Metabolites detected in mouse heart tissue 60 minutes after sham surgery

Heart fragments were taken from C57BL/6J mice that underwent a sham operation, the control procedure for a surgical ischaemia/reperfusion (myocardial infarction) model in which the chest is opened but the coronary artery is not occluded. Tissue was collected at the 60-minute time point, homogenised in cold methanol, and analysed by untargeted hydrophilic-interaction LC-MS/MS on an Orbitrap instrument.

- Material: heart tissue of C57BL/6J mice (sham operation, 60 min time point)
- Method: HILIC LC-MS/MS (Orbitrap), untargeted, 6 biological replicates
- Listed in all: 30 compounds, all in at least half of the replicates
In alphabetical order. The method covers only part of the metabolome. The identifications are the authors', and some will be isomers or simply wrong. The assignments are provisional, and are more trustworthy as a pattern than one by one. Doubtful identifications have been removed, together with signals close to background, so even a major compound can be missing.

- 5'-Methylthioadenosine
- Adenine
- Arginine
- beta-Alanine
- Betaine
- CAR 12:0
- CAR 16:0
- CAR 2:0
- Carnitine
- Citrulline
- Creatine
- Creatinine
- Deoxycarnitine
- GABA
- Glutamine
- Histamine
- Histidine
- Hypoxanthine
- Isoleucine
- Leucine
- Nicotinamide
- Pantothenic acid
- Pipecolic acid
- Proline
- Pyridoxal
- Serine
- Taurine
- Threonine
- Trigonelline
- Tryptophan

Free carnitine, deoxycarnitine (its biosynthetic precursor) and several acylcarnitines from acetyl (CAR 2:0) to palmitoyl (CAR 16:0) were detected, consistent with the heart's heavy reliance on fatty acid oxidation. Creatine and creatinine reflect the phosphocreatine energy buffer of muscle, and taurine, a major osmolyte of cardiomyocytes, is also present. Trigonelline is most likely of dietary origin, and because heart tissue holds blood, some compounds may partly come from plasma.